Nicotinamide riboside versus vehicle: metabolites in medium of WRN-knockdown human primary fibroblasts

WRN encodes the RecQ helicase that is mutated in Werner syndrome, a premature-ageing disorder. Here, healthy-donor human primary fibroblasts were depleted of WRN by siRNA for three days and then given 1 mM nicotinamide riboside or vehicle for 24 h. Their spent medium was analysed with a targeted reversed-phase LC-MS/MS panel in positive ion mode. Nicotinamide riboside is an NAD+ precursor that is converted to nicotinamide mononucleotide and then to NAD+.

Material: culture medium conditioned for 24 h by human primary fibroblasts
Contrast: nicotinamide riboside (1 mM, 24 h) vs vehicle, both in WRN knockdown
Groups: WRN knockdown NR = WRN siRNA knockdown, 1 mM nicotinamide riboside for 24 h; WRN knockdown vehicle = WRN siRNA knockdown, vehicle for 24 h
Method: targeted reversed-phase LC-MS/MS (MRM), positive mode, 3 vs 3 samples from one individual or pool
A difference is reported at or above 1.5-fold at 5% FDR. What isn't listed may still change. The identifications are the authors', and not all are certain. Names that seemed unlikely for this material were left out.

Of 171 compounds compared, 5 were higher and 2 lower in “WRN knockdown NR” than in “WRN knockdown vehicle”.

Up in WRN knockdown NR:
Molecule	Factor	Same direction in
Nicotinic acid	8.3×	3/3
Homocystine	6.4×	3/3
Inosine	4.1×	3/3
Hypoxanthine	3.5×	3/3
Nicotinamide	3×	3/3

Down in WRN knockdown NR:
Name	Factor	Same direction in
4-Pyridoxic acid	2×	3/3
Guanosine	1.6×	3/3

Nicotinic acid and nicotinamide rise in the medium of treated knockdown cells, as do inosine, hypoxanthine and homocystine. Guanosine and 4-pyridoxic acid are modestly lower. Part of the nicotinamide may come from breakdown of the supplied riboside, and homocystine, the oxidised dimer of homocysteine, can also form after sampling. The three replicates per group are repeat cultures of one donor's cells.